Hippocampal lipids in Apoe-knockout versus wild-type mice after kainic acid-induced seizures (negative-mode LC-MS)

Adult mice were given kainic acid, a glutamate receptor agonist that triggers prolonged seizures and serves as a model of temporal lobe epilepsy, and their hippocampi were taken after perfusion for untargeted lipid profiling. Mice lacking apolipoprotein E (APOE), the main lipid-carrying apolipoprotein made by astrocytes in the brain, are compared with wild-type mice given the same treatment. The study proposes that reactive astrocytes which accumulate lipid and express high APOE drive seizure activity.

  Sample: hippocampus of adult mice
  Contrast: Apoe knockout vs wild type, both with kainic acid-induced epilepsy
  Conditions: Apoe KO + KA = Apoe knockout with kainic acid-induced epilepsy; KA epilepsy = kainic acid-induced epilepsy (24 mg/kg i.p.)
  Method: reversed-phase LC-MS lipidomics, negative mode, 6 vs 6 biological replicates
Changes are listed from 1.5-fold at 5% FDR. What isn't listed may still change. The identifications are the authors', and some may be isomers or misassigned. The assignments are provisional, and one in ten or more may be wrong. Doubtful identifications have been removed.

Of 72 compounds tested, 1 was higher and none lower in “Apoe KO + KA” than in “KA epilepsy”.

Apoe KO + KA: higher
molecule	fold
Cholesterol sulfate	1.8x

Cholesterol sulfate, a sulfated sterol found in brain tissue, is higher in the Apoe knockouts. Lipids were annotated from accurate mass against public databases, so individual names may stand for isomers with the same composition.